== DGDG 18:3_18:3 ==

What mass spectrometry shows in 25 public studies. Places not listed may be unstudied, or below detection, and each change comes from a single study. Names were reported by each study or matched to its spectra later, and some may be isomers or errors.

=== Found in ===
root (Arabidopsis thaliana) [2 studies]
shoot (Arabidopsis thaliana) [2 studies]
grain (Oryza sativa) [2 studies]
leaf (Amaranthus caudatus) [1 study]
seed (Amaranthus caudatus) [1 study]
leaf (Amaranthus cruentus) [1 study]
seed (Amaranthus cruentus) [1 study]
leaf (Amaranthus hypochondriacus) [1 study]
seed (Amaranthus hypochondriacus) [1 study]
seed (Arabidopsis thaliana) [1 study]
leaf (Arachis hypogaea) [1 study]
leaf (Bougainvillea spectabilis) [1 study]
pistil (Clematis) [1 study]
cultured cells (Euglena gracilis) [1 study]
leaf (Glycine max) [1 study]
feces (Homo sapiens) [1 study]
shoot (Lavandula angustifolia) [1 study]
flower bud (Malus domestica) [1 study]
seed (Medicago truncatula) [1 study]
leaf (Nicotiana tabacum with Bacillus velezensis) [1 study]
leaf (Nicotiana tabacum) [1 study]
cultured cells (Nostoc sp.) [1 study]
leaf (Populus deltoides) [1 study]
phloem (Populus deltoides) [1 study]
phloem (Populus tremula) [1 study]
cambium (Populus tremula) [1 study]
expanding xylem (Populus tremula) [1 study]
mature xylem (Populus tremula) [1 study]
shoot (Secale cereale) [1 study]
leaf (Vitis vinifera) [1 study]
berry (Vitis vinifera) [1 study]
leaf (Zea mays) [1 study]

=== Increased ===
hd4 mutant vs wild type, in dehusked grain of Hassawi red rice (Oryza sativa): 1.8× (n=3)
cultivar Emerald Tassels vs Coral Fountain, in mature grains of Amaranthus caudatus: 1.6× (n=3)

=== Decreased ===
ethylene via ethephon (72 h) vs water control, in leaves of 1-month-old soybean (Glycine max cv. Daewon) plants: 2.3× (n=4)
cultivar Hopi Red Dye vs Golden Giant, in mature grains of Amaranthus cruentus: 1.9× (n=3)